Liver acylcarnitines in high-fat high-sucrose-fed versus chow-fed male mice at 12 months

Male C57BL/6J mice were fed either a high-fat high-sucrose diet or standard chow from 4 weeks of age until 12 months, with 1 mM sodium chloride in the drinking water. By this age the high-fat diet had caused obesity and advanced steatotic liver disease. Acylcarnitines from the left lateral liver lobe were measured by targeted LC-MS/MS. They are the carnitine-bound acyl groups that shuttle fatty acids into mitochondria for β-oxidation.

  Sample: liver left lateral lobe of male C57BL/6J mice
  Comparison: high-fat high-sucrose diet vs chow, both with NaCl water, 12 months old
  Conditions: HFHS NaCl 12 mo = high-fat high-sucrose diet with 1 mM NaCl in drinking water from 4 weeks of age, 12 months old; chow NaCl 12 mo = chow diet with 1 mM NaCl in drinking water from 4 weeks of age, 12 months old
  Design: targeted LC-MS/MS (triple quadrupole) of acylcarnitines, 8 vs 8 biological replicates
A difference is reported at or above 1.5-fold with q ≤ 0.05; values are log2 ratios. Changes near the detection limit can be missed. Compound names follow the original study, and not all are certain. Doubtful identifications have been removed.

Of 32 compounds compared, 8 were higher and none lower in “HFHS NaCl 12 mo” than in “chow NaCl 12 mo”.

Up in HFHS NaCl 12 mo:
CAR 18:1: +3.6, 8/8 agree, q=6e-07; CAR 18:1;OH: +2.9, 8/8 agree, q=9e-06; CAR 17:0: +2.6, 8/8 agree, q=5e-05; CAR 16:0: +2.5, 8/8 agree, q=1e-05; CAR 16:1: +2.5, 8/8 agree, q=1e-05; CAR 15:0: +2.3, 8/8 agree, q=6e-05; CAR 14:1: +2.0, 8/8 agree, q=6e-05; CAR 14:2: +1.2, 7/8 agree, q=0.006.

The species that rise are long-chain acylcarnitines of 14 to 18 carbons, oleoylcarnitine most strongly, including the odd-chain pentadecanoyl and heptadecanoyl esters. An excess of long-chain acylcarnitines suggests fatty acids are being delivered to liver mitochondria faster than they are fully oxidized, as expected in a fat-laden liver. A smaller rise is seen in high-fat high-sucrose-fed mice at younger ages and with nitrate water. Part of the 12-month contrast comes from unusually low levels in 12-month chow-fed livers.